# Shoot primary metabolites of BRL3-overexpressing Arabidopsis thaliana after 6 days of water withholding

BRL3 is a brassinosteroid receptor of the BRI1 family that is enriched in vascular tissue. Plants overexpressing a BRL3-GFP fusion from the 35S promoter were grown in soil and either watered or had water withheld for six days, after which shoots were profiled by GC-TOF mass spectrometry. Amounts were normalized to an internal standard and to fresh weight.

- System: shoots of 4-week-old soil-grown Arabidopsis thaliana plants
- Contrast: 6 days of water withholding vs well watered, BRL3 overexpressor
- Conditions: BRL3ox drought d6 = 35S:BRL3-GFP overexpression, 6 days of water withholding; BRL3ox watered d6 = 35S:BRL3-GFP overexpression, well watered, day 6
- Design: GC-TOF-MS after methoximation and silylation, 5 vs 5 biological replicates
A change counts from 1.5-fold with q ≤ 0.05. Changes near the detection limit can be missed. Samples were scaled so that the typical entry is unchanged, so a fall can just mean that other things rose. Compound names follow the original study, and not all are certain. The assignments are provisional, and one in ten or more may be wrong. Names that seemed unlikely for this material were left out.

Of 65 compounds tested, 8 were higher and none lower in “BRL3ox drought d6” than in “BRL3ox watered d6”.

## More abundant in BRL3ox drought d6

| molecule | factor |
| --- | --- |
| Raffinose | 12× |
| Fructose | 5.6× |
| Glucose | 5× |
| Tryptophan | 4× |
| Galactose | 3.2× |
| Proline | 2.5× |
| Lysine | 1.8× |
| 4-Hydroxyproline | 1.7× |

The metabolites that rose are soluble sugars (raffinose, fructose, glucose, galactose) and amino acids including proline and tryptophan, consistent with osmotic adjustment under drought. Raffinose shows the largest rise. Since values are per fresh weight, dehydration of the tissue itself also concentrates solutes.